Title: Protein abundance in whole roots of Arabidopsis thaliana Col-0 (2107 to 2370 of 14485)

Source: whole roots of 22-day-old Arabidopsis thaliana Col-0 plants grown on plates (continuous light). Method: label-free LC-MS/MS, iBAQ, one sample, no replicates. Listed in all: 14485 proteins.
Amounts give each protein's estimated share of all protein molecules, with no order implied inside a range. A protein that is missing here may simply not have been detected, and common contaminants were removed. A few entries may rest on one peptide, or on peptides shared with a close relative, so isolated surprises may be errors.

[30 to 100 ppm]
gene	name
ABCC1	ABC transporter C family member 1
ABCI6	ABC transporter I family member 6, chloroplastic
AGM2	Arabinogalactan O-methyltransferase 2
AHA11	ATPase 11, plasma membrane-type
AMPD	AMP deaminase
AP2M	AP-2 complex subunit mu
ASA1	Anthranilate synthase alpha subunit 1, chloroplastic
ASMT	Acetylserotonin O-methyltransferase
ASNAP2	Alpha-soluble NSF attachment protein 2
ASP4	Aspartate aminotransferase, cytoplasmic isozyme 2
At1g01170	(thale cress) hypothetical protein
At1g04850	UBA domain-containing protein
At1g06650	1-aminocyclopropane-1-carboxylate oxidase homolog 3
At1g07360	Zinc finger CCCH domain-containing protein 4
At1g11930	Pyridoxal phosphate homeostasis protein
At1g13730	At1g13730
At1g16870	Small ribosomal subunit protein mS29
At1g19880	Regulator of chromosome condensation (RCC1) family protein
At1g21630	Calcium-binding EF hand family protein
At1g21770	Acyl-CoA N-acyltransferases (NAT) superfamily protein
At1g23100	Protein groES
At1g28350	Tyrosine--tRNA ligase 2, cytoplasmic
At1g44820	At1g44820
At1g59960	NADP-dependent oxidoreductase domain-containing protein
At1g60070	AP-1 complex subunit gamma-2
At1g60730	Probable aldo-keto reductase 5
At1g66680	AR401
At1g66800	NAD(P)-binding Rossmann-fold superfamily protein
At1g67350	At1g67350
At1g67680	Signal recognition particle subunit SRP72
At1g75680	Endoglucanase 10
At1g79990	Coatomer subunit beta'-1
At2g04900	Transmembrane protein 256 homolog
At2g16940	At2g16940
At2g18360	Alpha/beta-Hydrolases superfamily protein
At2g20940	DUF1279 domain-containing protein
At2g22400	Uncharacterized protein At2g22400
At2g25430	Putative clathrin assembly protein At2g25430
At2g27140	At2g27140
At2g38710	Uncharacterized protein At2g38710
At2g39795	Uncharacterized protein At2g39795, mitochondrial
At3g01130	ATP synthase E chain
At3g03776	Hydroxyproline-rich glycoprotein family protein
At3g07090	AT3G07090 protein
At3g07568	(thale cress) hypothetical protein
At3g07570	Cytochrome b561 and DOMON domain-containing protein At3g07570
AT3G11070	
At3g13060	YTH domain-containing family protein
At3g18280	(thale cress) hypothetical protein
At3g21140	Pyridoxamine 5'-phosphate oxidase family protein
At3g21400	Dynein beta chain, ciliary protein
At3g26770	Alcohol dehydrogenase-like protein
At3g29034	Transmembrane protein
At3g47590	Alpha/beta-Hydrolases superfamily protein
At3g51050	FG-GAP repeat-containing protein
At3g52470	(thale cress) hypothetical protein
At3g54040	PAR1 protein
At3g55430	glucan endo-1,3-beta-D-glucosidase
At3g59020	Importin beta-like SAD2 homolog
At3g62310	Probable pre-mRNA-splicing factor ATP-dependent RNA helicase DEAH2
At4g02340	soluble epoxide hydrolase
At4g02860	Uncharacterized protein At4g02860
At4g09750	NAD(P)-binding Rossmann-fold superfamily protein
At4g10050	Protein phosphatase methylesterase 1
At4g12590	ER membrane protein complex subunit 3
AT4G14420	
At4g17085	Membrane lipoprotein
At4g18465	Probable pre-mRNA-splicing factor ATP-dependent RNA helicase DEAH9
At4g21660	Spliceosome associated protein-like
At4g22690	Putative cytochrome P450 protein
At4g23470	PLAC8 family protein
At4g27750	ISI1
At4g39150	AT4g39150/T22F8_50
At4g39680	SAP domain-containing protein
At5g03700	PAN domain-containing protein At5g03700
AT5G05520	
At5g05670	Signal recognition particle receptor subunit beta
At5g06110	Cell division related protein-like
At5g07340	Calnexin homolog 2
At5g11680	Classical AGP protein
At5g19110	Eukaryotic aspartyl protease family protein
At5g20660	Zn-dependent exopeptidases superfamily protein
At5g23250	Succinate--CoA ligase [ADP-forming] subunit alpha-2, mitochondrial
At5g23400	(thale cress) hypothetical protein
At5g38160	(thale cress) hypothetical protein
At5g38940	Germin-like protein subfamily 1 member 11
At5g42250	Alcohol dehydrogenase-like 7
At5g42570	Endoplasmic reticulum transmembrane protein
At5g46070	Uncharacterized protein At5g46070
At5g48020	2-oxoglutarate (2OG) and Fe(II)-dependent oxygenase superfamily protein
AT5G51400	
At5g53070	Large ribosomal subunit protein bL9c
At5g57120	Srp40 C-terminal domain-containing protein
At5g57460	AT5G57460 protein
At5g57625	Pathogenesis-related protein 1
AT5G57860	
At5g58090	Glucan endo-1,3-beta-glucosidase 6
At5g62340	(thale cress) hypothetical protein
At5g62930	GDSL esterase/lipase At5g62930
At5g64430	At5g64430
ATJ2	Chaperone protein dnaJ 2
ATP6-2	ATP synthase subunit a-2
ATR1	NADPH--cytochrome P450 reductase 1
AVPL1	Pyrophosphate-energized membrane proton pump 2
BGLU16	Beta-glucosidase 16
BGLU42	Beta-glucosidase 42
BOLA2	Protein BOLA2
BSK5	Serine/threonine-protein kinase BSK5
BXL6	Probable beta-D-xylosidase 6
CAND7	Protein CANDIDATE G-PROTEIN COUPLED RECEPTOR 7
CAR7	Protein C2-DOMAIN ABA-RELATED 7
CASP3	Casparian strip membrane protein 3
CBC2	Serine/threonine-protein kinase 52
CDKA-1	Cyclin-dependent kinase A-1
CHC1	Clathrin heavy chain 1
CLPC2	Chaperone protein ClpC2, chloroplastic
clpP1	Chloroplastic ATP-dependent Clp protease proteolytic subunit 1
CPEFG	Elongation factor G, chloroplastic
CPK21	Calcium-dependent protein kinase 21
CPN60B2	Chaperonin 60 subunit beta 2, chloroplastic
CSLE1	Cellulose synthase-like protein E1
CSN3	COP9 signalosome complex subunit 3
CXE12	Probable carboxylesterase 12
CYB	Transmembrane emp24 domain-containing protein p24delta4
CYP712A1	
CYP71B37	Cytochrome P450 71B37
CYSD1	Bifunctional L-3-cyanoalanine synthase/cysteine synthase D1
CYSTM9	Protein CYSTEINE-RICH TRANSMEMBRANE MODULE 9
DIR7	Dirigent protein 7
DIT2-1	Dicarboxylate transporter 2.1, chloroplastic
DXR	1-deoxy-D-xylulose 5-phosphate reductoisomerase, chloroplastic
EFTS	Elongation factor Ts, mitochondrial
EIF(ISO)4E	Eukaryotic translation initiation factor isoform 4E
EIF(ISO)4G1	Eukaryotic translation initiation factor isoform 4G-1
ELF5A-1	Eukaryotic translation initiation factor 5A-1
emb1129	
EPSIN1	Clathrin interactor EPSIN 1
ETFA	Electron transfer flavoprotein subunit alpha, mitochondrial
EXLA1	Expansin-like A1
EXPA15	Expansin-A15
EXPA18	Expansin-A18
EXPA9	Expansin-A9
EXPB1	Expansin-B1
FAP1	Fatty-acid-binding protein 1
FLA13	Fasciclin-like arabinogalactan protein 13
FLA15	Fasciclin-like arabinogalactan protein 15
FMOGS-OX5	Flavin-containing monooxygenase FMO GS-OX5
FPGS1	Folylpolyglutamate synthase
FTSH11	ATP-dependent zinc metalloprotease FTSH 11, chloroplastic/mitochondrial
G6PD3	Glucose-6-phosphate 1-dehydrogenase 3, chloroplastic
GAMMA-ADR	AP-1 complex subunit gamma-1
GGH1	Gamma-glutamyl hydrolase 1
GLU1	Ferredoxin-dependent glutamate synthase 1, chloroplastic/mitochondrial
GPX1	Phospholipid hydroperoxide glutathione peroxidase 1, chloroplastic
GSTF7	Glutathione S-transferase F7
GSTU26	Glutathione S-transferase U26
HAG2	Histone acetyltransferase type B catalytic subunit
HOZ	Non-canonical heme oxygenase HOZ, chloroplastic
HSP70-16	Heat shock 70 kDa protein 16
HTD1	Protein HEAT STRESS TOLERANT DWD 1
IGMT1	Indole glucosinolate O-methyltransferase 1
IGPS	Indole-3-glycerol phosphate synthase, chloroplastic
ILA	Protein ILITYHIA
IMPA4	Importin subunit alpha-4
IMPA6	Importin subunit alpha-6
IPK2b	Inositol polyphosphate multikinase beta
IPMS2	2-isopropylmalate synthase 2, chloroplastic
KOR	Endoglucanase 25
LCB1	Long chain base biosynthesis protein 1
LFNR1	Ferredoxin--NADP reductase, leaf isozyme 1, chloroplastic
LRX2	Leucine-rich repeat extensin-like protein 2
LSM6B	Sm-like protein LSM36B
MAP1A	Methionine aminopeptidase 1A
MOCS2	Molybdopterin synthase catalytic subunit
MORF1	Multiple organellar RNA editing factor 1, mitochondrial
MPK4	Mitogen-activated protein kinase 4
NAA10	N-terminal acetyltransferase A complex catalytic subunit NAA10
NAGK	Acetylglutamate kinase, chloroplastic
NFD3	Small ribosomal subunit protein uS11m
NOP2A	25S rRNA (cytosine-C(5))-methyltransferase NOP2A
NQR	
NRT3.1	High-affinity nitrate transporter 3.1
NSH3	Nucleoside hydrolase 3
NSN1	Guanine nucleotide-binding protein-like NSN1
NUDT7	Nudix hydrolase 7
OPR3	12-oxophytodienoate reductase 3
ORP3B	Oxysterol-binding protein-related protein 3B
ORRM2	Organelle RRM domain-containing protein 2, mitochondrial
PAB5	Polyadenylate-binding protein 5
PAP10	Purple acid phosphatase 10
PAP12	Fe(3+)-Zn(2+) purple acid phosphatase 12
PAS2	Very-long-chain (3R)-3-hydroxyacyl-CoA dehydratase PASTICCINO 2
PDIL2-2	Protein disulfide-isomerase like 2-2
PDIL5-1	Protein disulfide-isomerase 5-1
PDIL5-4	Protein disulfide-isomerase 5-4
PER54	Peroxidase 54
PH1	Pleckstrin homology domain-containing protein 1
PHS2	Alpha-glucan phosphorylase 2, cytosolic
PLDGAMMA1	Phospholipase D gamma 1
PMDH2	Malate dehydrogenase 2, peroxisomal
PP2A1	Serine/threonine-protein phosphatase PP2A-1 catalytic subunit
PRL1	Protein pleiotropic regulatory locus 1
psaB	Photosystem I P700 chlorophyll a apoprotein A2
PSAL	Photosystem I reaction center subunit XI, chloroplastic
PSD3	Phosphatidylserine decarboxylase proenzyme 3
PUR7	Phosphoribosylaminoimidazole-succinocarboxamide synthase, chloroplastic
RABA1B	Ras-related protein RABA1b
RABA2A	Ras-related protein RABA2a
RABB1B	Ras-related protein RABB1b
RABF2B	Ras-related protein RABF2b
RAD23B	Ubiquitin receptor RAD23b
RANBP1B	Ran-binding protein 1 homolog b
RBP47A	Polyadenylate-binding protein RBP47A
RBP47B'	Polyadenylate-binding protein RBP47B'
RFS6	Probable galactinol--sucrose galactosyltransferase 6
RGGA	RGG repeats nuclear RNA binding protein A
RH6	DEAD-box ATP-dependent RNA helicase 6
RH7	DEAD-box ATP-dependent RNA helicase 7
RPA2A	Replication protein A 32 kDa subunit A
rpl14	Large ribosomal subunit protein uL14c
RPL21M	Large ribosomal subunit protein bL21m
RPL24C	Probable ribosome biogenesis protein RLP24
RPL26B	Large ribosomal subunit protein uL24y
RPL3A	Large ribosomal subunit protein uL3c
RPN9B	26S proteasome non-ATPase regulatory subunit 13 homolog B
RPS11B	Small ribosomal subunit protein uS17y
RPS15D	Small ribosomal subunit protein uS19x
rps3	Small ribosomal subunit protein uS3c
SCPL24	Serine carboxypeptidase 24
SCPL26	Serine carboxypeptidase-like 26
SCPL35	Serine carboxypeptidase-like 35
SDC	Serine decarboxylase
SEC221	25.3 kDa vesicle transport protein SEC22-1
sks16	
SMT3	24-methylenesterol C-methyltransferase 3
SR34A	Serine/arginine-rich splicing factor SR34A
SRC2	Protein SRC2 homolog
SRP-54C	Signal recognition particle subunit SRP54 3
SUC1	Sucrose transport protein SUC1
SYP71	Syntaxin-71
TED6	Protein TRACHEARY ELEMENT DIFFERENTIATION-RELATED 6
THA2	Probable low-specificity L-threonine aldolase 2
TIF4A-3	Eukaryotic initiation factor 4A-3
TIM17-2	Mitochondrial import inner membrane translocase subunit TIM17-2
TMN2	Transmembrane 9 superfamily member 2
TMN8	Transmembrane 9 superfamily member 8
TPK1	Thiamine pyrophosphokinase 1
TPS27	
TS2	Threonine synthase 2, chloroplastic
TUBG1	Tubulin gamma-1 chain
U2A'	U2 small nuclear ribonucleoprotein A'
UBA2	Ubiquitin-activating enzyme E1 2
UBA2A	UBP1-associated protein 2A
UBL5	Ubiquitin-like protein 5
UGT71C3	UDP-glycosyltransferase 71C3
UGT79B2	UDP-glycosyltransferase 79B2
USP	UDP-sugar pyrophosphorylase
VHA-c''1	V-type proton ATPase subunit c''1
VHA-G2	V-type proton ATPase subunit G2
VPS18	Vacuolar sorting protein 18
VTE3	2-methyl-6-phytyl-1,4-hydroquinone methyltransferase, chloroplastic
WAV2	Alpha/beta hydrolase domain-containing protein WAV2
XPO1	Protein EXPORTIN 1A
XTH5	Probable xyloglucan endotransglucosylase/hydrolase protein 5